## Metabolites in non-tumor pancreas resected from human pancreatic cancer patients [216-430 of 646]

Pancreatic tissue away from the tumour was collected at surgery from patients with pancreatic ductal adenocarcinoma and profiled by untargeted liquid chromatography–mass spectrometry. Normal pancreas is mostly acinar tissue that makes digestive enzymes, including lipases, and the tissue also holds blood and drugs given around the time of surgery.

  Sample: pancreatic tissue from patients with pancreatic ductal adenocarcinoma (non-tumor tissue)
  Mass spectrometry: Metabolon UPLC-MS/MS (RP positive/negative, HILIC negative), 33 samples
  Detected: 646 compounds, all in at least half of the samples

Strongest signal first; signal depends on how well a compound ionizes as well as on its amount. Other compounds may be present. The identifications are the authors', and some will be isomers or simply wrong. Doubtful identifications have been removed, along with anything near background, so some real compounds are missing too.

| Compound | Seen in |
| --- | --- |
| PC P-16:0/18:2 (tentative) | 32/33 |
| Quinic acid | 32/33 |
| Galactonic acid | 28/33 |
| SM 18:1;O2/22:1 or SM 18:2;O2/22:0 or SM 16:1;O2/24:1 (tentative) | 33/33 |
| 2-Oxoglutaramic acid (tentative) | 33/33 |
| PC 16:0_18:3 (tentative) | 25/33 |
| Glutathione disulfide | 33/33 |
| Cystine | 30/33 |
| CAR 18:2 (tentative) | 33/33 |
| 1-Methylnicotinamide | 33/33 |
| CAR 20:1 (tentative) | 32/33 |
| LPE 20:4 (tentative) | 33/33 |
| 1-Methylhistamine | 32/33 |
| CDP-choline | 28/33 |
| PE P-16:0/18:1 (tentative) | 32/33 |
| FA 22:3 (tentative) | 30/33 |
| Maltotriose | 31/33 |
| SM 33:1;O2 (tentative) | 33/33 |
| N6-Methyllysine | 33/33 |
| Taurochenodeoxycholic acid | 31/33 |
| CAR 6:0 | 33/33 |
| 3-Hydroxyisobutyric acid | 18/33 |
| 2-Hydroxypalmitic acid | 33/33 |
| LPS 18:1 | 33/33 |
| 5'-Methylthioadenosine | 33/33 |
| LPI 18:1 | 33/33 |
| LPG 18:1 (tentative) | 32/33 |
| PE 18:1_20:4 (tentative) | 28/33 |
| Adenylosuccinic acid | 28/33 |
| N,N,N-Trimethyl-alanylproline betaine | 33/33 |
| S-Adenosylhomocysteine | 33/33 |
| 1-Methylhistidine | 33/33 |
| PC 16:0_18:0 | 33/33 |
| PC 18:2_20:4 (tentative) | 33/33 |
| 3,4-Dihydroxybutyric acid | 33/33 |
| gamma-Glu-Gly | 32/33 |
| N6,N6-Dimethyllysine | 30/33 |
| CDP-ethanolamine | 29/33 |
| PE 16:0_18:1 | 32/33 |
| MG 17:0 | 26/33 |
| SM 18:1;O2/18:1 or SM 18:2;O2/18:0 | 33/33 |
| 13-HODE or 9-HODE | 33/33 |
| Ergothioneine | 33/33 |
| Cer 18:1;O2/16:0 | 33/33 |
| CAR 14:1 (tentative) | 33/33 |
| N6,N6,N6-Trimethyllysine | 33/33 |
| UDP-glucose | 31/33 |
| SM 18:1;O2/24:0 | 33/33 |
| PE 16:0_20:4 (tentative) | 32/33 |
| LPI 20:4 (tentative) | 33/33 |
| 3-Methyl-2-oxobutanoic acid | 33/33 |
| FA 22:2 | 33/33 |
| Glutaric acid | 32/33 |
| gamma-Glu-Ala | 32/33 |
| PC P-16:0/18:1 (tentative) | 33/33 |
| Benzoic acid | 33/33 |
| PE 18:0_18:1 | 31/33 |
| Methyl glucopyranoside | 33/33 |
| PI 18:0_18:2 | 29/33 |
| IMP | 31/33 |
| Cytidine | 31/33 |
| Rocuronium | 33/33 |
| Lidocaine | 33/33 |
| Adenine | 33/33 |
| Phenol sulfate | 33/33 |
| 3-Methylhistidine | 28/33 |
| Cystathionine | 24/33 |
| LPG 16:0 (tentative) | 33/33 |
| PC 18:0_22:6 | 33/33 |
| Hypotaurine | 33/33 |
| PE 16:0_18:2 | 32/33 |
| SM 38:2;O2 (tentative) | 33/33 |
| N,N-Dimethylalanine | 27/33 |
| PS 16:0_18:1 | 33/33 |
| PC P-16:0/16:0 (tentative) | 33/33 |
| Spermine | 33/33 |
| Arabitol or Xylitol | 33/33 |
| LPC 16:1 (tentative) | 33/33 |
| PE 18:1_18:2 (tentative) | 32/33 |
| PI 16:0_20:4 (tentative) | 33/33 |
| SM 35:1;O2 | 33/33 |
| FA 14:2 (tentative) | 33/33 |
| Citraconic acid or Glutaconic acid | 33/33 |
| Ophthalmic acid | 32/33 |
| LPG 18:2 (tentative) | 33/33 |
| Trigonelline | 33/33 |
| Dihydrouracil | 32/33 |
| beta-Alanine | 28/33 |
| Orotidine | 33/33 |
| Dimethylglycine | 33/33 |
| Cytidine 2',3'-cyclic phosphate | 33/33 |
| Pseudouridine | 33/33 |
| N-Acetylmethionine | 33/33 |
| LPC P-16:0 (tentative) | 33/33 |
| ADP | 33/33 |
| Glycodeoxycholic acid | 27/33 |
| PE P-16:0/18:2 (tentative) | 32/33 |
| Acetylcholine | 28/33 |
| LPC 20:4 (tentative) | 32/33 |
| CMP | 33/33 |
| N-Acetylglucosamine 6-phosphate | 29/33 |
| PI 16:0_18:1 (tentative) | 25/33 |
| SM 41:2;O2 (tentative) | 33/33 |
| Pro-Hyp | 32/33 |
| N-Acetylaspartylglutamic acid | 30/33 |
| LPG 18:0 | 30/33 |
| Stearidonic acid | 27/33 |
| N1-Methyl-2-pyridone-5-carboxamide | 33/33 |
| Sphingosine | 33/33 |
| CAR 12:0 | 32/33 |
| PI 18:1_20:4 (tentative) | 33/33 |
| 3-Hydroxy-2-ethylpropionic acid | 33/33 |
| Argininosuccinic acid | 33/33 |
| 2'-UMP (tentative) | 31/33 |
| FA 22:3 | 29/33 |
| CAR 20:2 (tentative) | 30/33 |
| LPS 16:0 (tentative) | 32/33 |
| Hippuric acid | 33/33 |
| UDP-glucuronic acid | 33/33 |
| Caproic acid | 32/33 |
| Glutathione | 33/33 |
| N-Acetylthreonine | 33/33 |
| CAR 18:1;OH | 29/33 |
| 12-HETE | 32/33 |
| PC 18:1_22:6 (tentative) | 33/33 |
| Hydroxytrimethyllysine (tentative) | 31/33 |
| CAR 5:0 | 32/33 |
| N1-Acetylspermidine or N8-Acetylspermidine | 33/33 |
| Sedoheptulose 7-phosphate | 33/33 |
| LPI 18:2 (tentative) | 33/33 |
| SM 18:1;O2/23:0 (tentative) | 33/33 |
| N-Acetylserine | 33/33 |
| HexCer 18:1;O2/16:0 | 33/33 |
| Kynurenine | 33/33 |
| Methionine sulfoxide | 33/33 |
| Methylsuccinic acid | 31/33 |
| 3-Aminoisobutyric acid | 33/33 |
| Hypaphorine | 32/33 |
| NADH | 28/33 |
| Allantoin | 33/33 |
| Tartronic acid | 33/33 |
| gamma-Tocopherol or beta-Tocopherol | 27/33 |
| N-Acetylisoputreanine | 33/33 |
| CAR 16:0;OH | 28/33 |
| Cysteic acid | 24/33 |
| 3-Hydroxyadipic acid (tentative) | 27/33 |
| Palmitoylethanolamide | 33/33 |
| CAR 20:4 | 29/33 |
| PI 18:0_18:1 (tentative) | 26/33 |
| SM 39:1;O2 (tentative) | 33/33 |
| Succinylcarnitine | 33/33 |
| Erythritol | 25/33 |
| Ketoleucine | 33/33 |
| Adipic acid | 30/33 |
| 4-Hydroxyphenyllactic acid | 33/33 |
| Phenylacetylglutamine | 33/33 |
| CAR 20:0 (tentative) | 28/33 |
| UDP | 32/33 |
| Retinol | 32/33 |
| LacCer 18:1;O2/16:0 | 33/33 |
| 2',3'-Cyclic UMP | 30/33 |
| Pipecolic acid | 33/33 |
| Trimethylamine N-oxide | 33/33 |
| PC 14:0_20:4 (tentative) | 33/33 |
| CAR 17:0 (tentative) | 31/33 |
| Suberic acid | 29/33 |
| Cer 18:2;O2/16:0 (tentative) | 33/33 |
| 2-Hydroxystearic acid | 31/33 |
| 2-Aminoadipic acid | 33/33 |
| C-Glycosyltryptophan | 33/33 |
| CAR 8:0 | 33/33 |
| PE P-18:0/18:1 | 31/33 |
| Fructoselysine | 33/33 |
| Sedoheptulose | 20/33 |
| CAR 6:0;OH | 32/33 |
| Inositol 1-phosphate | 24/33 |
| PE 16:0_22:6 (tentative) | 31/33 |
| N-Acetylglucosamine or N-Acetylgalactosamine | 31/33 |
| Phosphoenolpyruvic acid | 33/33 |
| N-Acetylglutamic acid | 33/33 |
| Carnosine | 31/33 |
| FAD | 33/33 |
| N-Acetylglucosamine 1-phosphate | 29/33 |
| 3-Methyl-2-oxovaleric acid | 33/33 |
| MG 20:3 (tentative) | 26/33 |
| N-Acetylvaline | 31/33 |
| SM 18:1;O2/16:0;O | 33/33 |
| N-Acetylglucosaminylasparagine | 33/33 |
| 3-Hydroxyisovalerylcarnitine | 33/33 |
| Malonic acid | 32/33 |
| Taurodeoxycholic acid | 26/33 |
| Ribitol | 26/33 |
| PC P-16:0/16:1 (tentative) | 33/33 |
| Heme | 30/33 |
| 1-Carboxyethylleucine | 32/33 |
| SM 37:1;O2 (tentative) | 33/33 |
| Glycerophosphoserine (tentative) | 31/33 |
| Glucuronic acid | 32/33 |
| 3-Methylglutaconic acid | 33/33 |
| SM 36:0;O2 (tentative) | 33/33 |
| 3'-UMP | 24/33 |
| LPS 18:2 (tentative) | 31/33 |
| N-Methylproline | 29/33 |
| 2-Piperidone | 26/33 |
| CAR 22:1 (tentative) | 26/33 |
| 4-Hydroxyglutamic acid | 26/33 |
| N-Formylmethionine | 32/33 |
| S-Methylcysteine sulfoxide | 33/33 |
| DG 18:1_18:2 | 23/33 |
| FA 12:1 (tentative) | 30/33 |
| Galactosylhydroxylysine | 33/33 |
| 15-HETE | 31/33 |
| 2-Hydroxyadipic acid | 21/33 |
| Succinyladenosine | 30/33 |
| CMPF | 32/33 |